== Dihydrouridine ==

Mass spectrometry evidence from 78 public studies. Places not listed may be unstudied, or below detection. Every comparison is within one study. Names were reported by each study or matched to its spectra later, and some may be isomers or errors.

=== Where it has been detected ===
blood plasma (Homo sapiens)	16 studies
blood serum (Mus musculus)	7 studies
blood serum (Homo sapiens)	5 studies
feces (Homo sapiens)	5 studies
liver (Mus musculus)	4 studies
cecal contents (Gallus gallus)	2 studies
urine (Homo sapiens)	2 studies
breast milk (Homo sapiens)	2 studies
blood plasma (Mus musculus)	2 studies
feces (Mus musculus)	2 studies
brain (Mus musculus)	2 studies
seed (Amaranthus caudatus)	1 study
seed (Amaranthus cruentus)	1 study
leaf (Amaranthus hypochondriacus)	1 study
seed (Amaranthus hypochondriacus)	1 study
milk (Bos taurus)	1 study
antler tip mesenchyme (Cervus nippon)	1 study
feces (Felis catus)	1 study
blood plasma (Gallus gallus)	1 study
blood plasma (Gallus gallus with Mycoplasma synoviae)	1 study
blood serum (Gallus gallus)	1 study
liver (Homo sapiens)	1 study
colostrum (Homo sapiens)	1 study
Ramos cells (Homo sapiens)	1 study
PC-3M cells (Homo sapiens)	1 study
skin (Homo sapiens)	1 study
patient-derived xenograft tumor (Homo sapiens with Mus musculus)	1 study
meconium (Homo sapiens)	1 study
glioblastoma xenograft (Homo sapiens with Mus musculus)	1 study
colorectum (Homo sapiens)	1 study
pancreas (Homo sapiens)	1 study
Panc 10.05 cells (Homo sapiens)	1 study
ISE6 cells (Ixodes scapularis)	1 study
ISE6 cells (Ixodes scapularis with Anaplasma phagocytophilum)	1 study
ISE6 cells (Ixodes scapularis with Borrelia burgdorferi)	1 study
ISE6 cells (Ixodes scapularis with Rickettsia buchneri)	1 study
cultured cells (Komagataella phaffii)	1 study
intestinal contents (Mus musculus)	1 study
MSIE cells (Mus musculus)	1 study
cecal contents (Mus musculus)	1 study
gastrocnemius muscle (Mus musculus)	1 study
intestine (Mus musculus)	1 study
lung (Mus musculus)	1 study
lens (Mus musculus)	1 study
skeletal muscle (Mus musculus)	1 study
embryonic stem cells (Mus musculus)	1 study
prostate (Mus musculus)	1 study
placenta (Mus musculus)	1 study
fetal serum (Mus musculus)	1 study
quadriceps muscle (Mus musculus)	1 study
striatum (Mus musculus)	1 study
grain (Oryza sativa)	1 study
cecal content (Rattus norvegicus)	1 study
blood serum (Rattus norvegicus)	1 study
blood serum (Sus scrofa)	1 study
heart (Sus scrofa)	1 study
cultured cells (Trichosporon asahii)	1 study
supragingival dental plaque (microbial community with Homo sapiens)	1 study

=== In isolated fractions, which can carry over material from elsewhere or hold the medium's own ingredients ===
cultured cells, culture medium (Enterococcus faecalis)	1 study
cultured cells, culture medium (Enterococcus faecium)	1 study
urine, extracellular vesicles (Homo sapiens)	1 study
Ect1/E6E7 cells, culture medium (Homo sapiens with Lactobacillus crispatus)	1 study
End1/E6E7 cells, culture medium (Homo sapiens)	1 study
VK2/E6E7 cells, culture medium (Homo sapiens)	1 study
cultured cells, culture medium (Klebsiella aerogenes)	1 study
cultured cells, culture medium (Morganella morganii)	1 study
MSIE cells, culture medium (Mus musculus)	1 study
cultured cells, culture medium (Proteus mirabilis)	1 study
cultured cells, culture medium (Providencia stuartii)	1 study
cultured cells, culture medium (Staphylococcus aureus)	1 study

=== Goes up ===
S-MGB-234 (0.8 µM, 8 h) vs DMSO vehicle, in cultured bloodstream-form Trypanosoma brucei brucei Lister 427: 2x (n=4)
cigarette smoke vs filtered air, 3 months, in lung of female ApoE-/- mice: 1.6x (n=9)
cigarette smoke vs filtered air, 6 months, in lung of female ApoE-/- mice: 1.6x (n=9)

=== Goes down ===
antibiotic treatment vs untreated, in feces of female C57BL/6J mice: 1.8x (n=8)
postnatal day 56 vs postnatal day 21, vehicle-treated, in liver of C57BL/6 mice: 1.7x (n=6)